**DG 18:1_20:5**

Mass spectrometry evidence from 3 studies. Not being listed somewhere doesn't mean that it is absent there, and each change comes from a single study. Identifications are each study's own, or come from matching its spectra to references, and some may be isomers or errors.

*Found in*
young adult (Caenorhabditis elegans): 1 study
EO771 cells (Mus musculus): 1 study
blubber (Tursiops truncatus): 1 study

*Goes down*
palmitoleic acid (5 µM, 2 days) vs DMSO, in mouse EO771 breast cancer cells: 2.4-fold (n=3)